Polar metabolites of Pseudomonas putida DOT-T1E after toluene vapour pre-exposure and a toluene shock, compared with unexposed cells at 60 minutes

Pseudomonas putida DOT-T1E is a bacterium that tolerates organic solvents, largely by pumping them out of the cell through efflux pumps such as TtgABC and TtgGHI. Here wild-type cells growing in LB medium were first exposed to toluene vapour, which primes solvent tolerance, and then given a 0.1% (v/v) liquid toluene shock. They were compared with cultures that never saw toluene, with both sampled 60 minutes after the shock. Cells were quenched in cold methanol, and their polar extracts were silylated and profiled by GC-MS with library-based identification.

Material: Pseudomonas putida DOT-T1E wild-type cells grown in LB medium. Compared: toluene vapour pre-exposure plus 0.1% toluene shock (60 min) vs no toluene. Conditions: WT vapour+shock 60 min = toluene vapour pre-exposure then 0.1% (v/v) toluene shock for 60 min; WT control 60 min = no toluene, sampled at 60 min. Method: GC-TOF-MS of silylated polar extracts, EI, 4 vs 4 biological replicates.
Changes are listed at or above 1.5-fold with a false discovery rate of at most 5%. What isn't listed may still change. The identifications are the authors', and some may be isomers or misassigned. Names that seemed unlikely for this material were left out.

Of 29 compounds tested, 1 was higher and 1 lower in “WT vapour+shock 60 min” than in “WT control 60 min”.

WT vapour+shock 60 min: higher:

| compound | factor |
| --- | --- |
| Serine | 3.4-fold |

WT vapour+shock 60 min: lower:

| compound | factor |
| --- | --- |
| Glutamine | 1.9-fold |

Among the compounds that pass the test, serine is higher in the primed and shocked cells and glutamine is lower. The lower glutamine matches what the study describes for toluene-exposed cells at this time point. Identifications come from spectral library matches in an untargeted survey.